Metabolites in colonic contents of mice fed docosahexaenoic acid (DHA)

Mice were given dietary supplements of docosahexaenoic acid (DHA), an omega-3 fatty acid found in fish oil, and their colonic contents were collected after euthanasia. Colonic contents combine undigested diet, host secretions such as bile acids, and the products of gut bacterial metabolism. The study asks how DHA and the related omega-3 eicosapentaenoic acid (EPA) interact with the gut microbiota to shape host metabolism.

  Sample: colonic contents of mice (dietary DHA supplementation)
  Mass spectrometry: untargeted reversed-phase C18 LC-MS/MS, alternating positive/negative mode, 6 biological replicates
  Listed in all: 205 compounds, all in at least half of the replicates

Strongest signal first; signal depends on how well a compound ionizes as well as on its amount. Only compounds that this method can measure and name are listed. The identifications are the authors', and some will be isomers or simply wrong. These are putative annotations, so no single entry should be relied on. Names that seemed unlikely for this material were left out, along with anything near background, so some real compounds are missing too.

| rank | name |
| --- | --- |
| 1 | Leucine |
| 2 | Thiamine |
| 3 | Deoxycholic acid |
| 4 | Ursodeoxycholic acid |
| 5 | Arachidonic acid |
| 6 | Linoleoyl ethanolamide |
| 7 | beta-Muricholic acid |
| 8 | Maltose |
| 9 | 5-Hydroxyindoleacetic acid |
| 10 | Hypoxanthine |
| 11 | Adrenic acid |
| 12 | Cholic acid |
| 13 | Stearoyl ethanolamide |
| 14 | Tyrosine |
| 15 | Glutamic acid |
| 16 | Choline |
| 17 | EPA |
| 18 | Sucrose |
| 19 | Creatine |
| 20 | 3-Hydroxyphenylpropanoic acid |
| 21 | Citrulline |
| 22 | Oleoyl ethanolamide |
| 23 | Tryptophan |
| 24 | Lithocholic acid |
| 25 | Dihomo-gamma-linolenic acid |
| 26 | Lysine |
| 27 | Azelaic acid |
| 28 | Leu-Pro |
| 29 | Succinic acid |
| 30 | Proline |
| 31 | Uracil |
| 32 | Nicotinic acid |
| 33 | Threonine |
| 34 | Pantothenic acid |
| 35 | Palmitoylethanolamide |
| 36 | Arginine |
| 37 | Isoleucine |
| 38 | Adenosine |
| 39 | Pipecolic acid |
| 40 | FA 20:1 |
| 41 | Kynurenic acid |
| 42 | 9,10-DiHOME |
| 43 | Ile-Val |
| 44 | Urocanic acid |
| 45 | Val-Ile |
| 46 | Deoxyadenosine |
| 47 | Taurine |
| 48 | Deoxyuridine |
| 49 | Pro-Leu |
| 50 | Adenine |
| 51 | Uridine |
| 52 | Serine |
| 53 | Methionine |
| 54 | Leu-Leu |
| 55 | 2-Oxobutanoic acid |
| 56 | Gly-Pro |
| 57 | Methionine sulfoxide |
| 58 | CAR 16:0 |
| 59 | Thr-Ile |
| 60 | 12,13-DiHOME |
| 61 | Gly-Leu |
| 62 | Palmitamide |
| 63 | Malic acid |
| 64 | N-Acetylgalactosamine |
| 65 | Ornithine |
| 66 | Suberic acid |
| 67 | Pyroglutamic acid |
| 68 | Leu-Lys |
| 69 | Val-Pro |
| 70 | Gly-Ile |
| 71 | Glycine |
| 72 | Ferulic acid |
| 73 | Cholest-4-en-3-one |
| 74 | Phe-Pro |
| 75 | Leu-Ile |
| 76 | Ala-Ile |
| 77 | MG 18:2 |
| 78 | Ile-Leu |
| 79 | Glu-Leu |
| 80 | Guanosine |
| 81 | Leu-Glu |
| 82 | Thr-Val |
| 83 | Val-Val |
| 84 | Glycolic acid |
| 85 | N-Acetylalanine |
| 86 | Thr-Leu |
| 87 | Asn-Ile |
| 88 | Ser-Leu |
| 89 | Tyr-Leu |
| 90 | Phe-Ile |
| 91 | Gly-Phe |
| 92 | Gln-Leu |
| 93 | Leu-Ala |
| 94 | Val-Phe |
| 95 | Tyr-Val |
| 96 | Deoxyguanosine |
| 97 | 5-Aminopentanoic acid |
| 98 | Phenylalanine |
| 99 | Palmitoleic acid |
| 100 | Uric acid |
| 101 | MG 18:1 |
| 102 | Ser-Phe |
| 103 | Glu-Ile |
| 104 | Leu-Thr |
| 105 | Ile-Glu |
| 106 | 4-Pyridoxic acid |
| 107 | Thr-Phe |
| 108 | Alanine |
| 109 | 4-HDoHE |
| 110 | Pro-Pro |
| 111 | 5-Aminovaleric acid betaine |
| 112 | Ile-Tyr |
| 113 | Glycitein |
| 114 | Histidine |
| 115 | Leu-Phe |
| 116 | 2'-Deoxyinosine |
| 117 | Leu-Tyr |
| 118 | Stachydrine |
| 119 | Phe-Ala |
| 120 | Riboflavin |
| 121 | Phe-Thr |
| 122 | Leu-Asp |
| 123 | Ser-Ile |
| 124 | Phe-Gly |
| 125 | Gly-Trp |
| 126 | Asn-Phe |
| 127 | 15-HETE |
| 128 | Gln-Ile |
| 129 | Pro-Val |
| 130 | 2-Hydroxyglutaric acid |
| 131 | His-Leu |
| 132 | Arg-Leu |
| 133 | Gln-Phe |
| 134 | Val-Trp |
| 135 | Phe-Phe |
| 136 | Ala-Phe |
| 137 | Pro-Phe |
| 138 | Ile-Gly |
| 139 | Asp-Leu |
| 140 | N-Acetylornithine |
| 141 | Glu-Met |
| 142 | Glu-Lys |
| 143 | Leu-Met |
| 144 | Leu-Gly |
| 145 | Ile-Ala |
| 146 | Val-Leu |
| 147 | Biotin |
| 148 | Trp-Leu |
| 149 | Valine |
| 150 | UMP |
| 151 | Ile-Trp |
| 152 | Asp-Ile |
| 153 | Daidzein |
| 154 | Xanthurenic acid |
| 155 | Histamine |
| 156 | Pentadecanoic acid |
| 157 | Ala-Ala |
| 158 | Gly-Tyr |
| 159 | Phe-Ser |
| 160 | Genistein |
| 161 | Isobutyrylglycine |
| 162 | Phe-Tyr |
| 163 | Thymidine |
| 164 | Xanthosine |
| 165 | Isovalerylglycine |
| 166 | Dihydrouracil |
| 167 | FA 17:1 |
| 168 | Tyr-Phe |
| 169 | 4-Hydroxyphenyllactic acid |
| 170 | Phe-Glu |
| 171 | Arg-Phe |
| 172 | Glu-Tyr |
| 173 | Met-Leu |
| 174 | Indolelactic acid |
| 175 | N-Acetylputrescine |
| 176 | Asp-Phe |
| 177 | Taurodeoxycholic acid |
| 178 | Myristic acid |
| 179 | Phe-Trp |
| 180 | Leu-Val |
| 181 | Glu-Val |
| 182 | Heptadecanoic acid |
| 183 | Indole-3-acetic acid |
| 184 | Asparagine |
| 185 | Ile-Met |
| 186 | Pro-Met |
| 187 | 2-Oxoglutaric acid |
| 188 | Phe-Leu |
| 189 | Phe-Val |
| 190 | Isobutyric acid |
| 191 | Glu-Trp |
| 192 | Ser-Trp |
| 193 | Imidazolelactic acid |
| 194 | Ile-Arg |
| 195 | Tauroursodeoxycholic acid |
| 196 | 5'-Methylthioadenosine |
| 197 | Orotic acid |
| 198 | Dihydrocaffeic acid |
| 199 | Met-Ile |
| 200 | Pro-Arg |
| 201 | Ile-Phe |
| 202 | Genistin |
| 203 | CAR 10:0 |
| 204 | 6''-Malonylgenistin |
| 205 | Glycitin |

Bile acids feature prominently, including deoxycholic and lithocholic acids, which gut bacteria make from host primary bile acids, along with ursodeoxycholic and beta-muricholic acids. Several N-acylethanolamines (linoleoyl, stearoyl, oleoyl and palmitoyl ethanolamide) and many short dipeptides from protein digestion are also detected. Soy isoflavones such as daidzein, genistein and glycitin most likely come from the plant-based chow.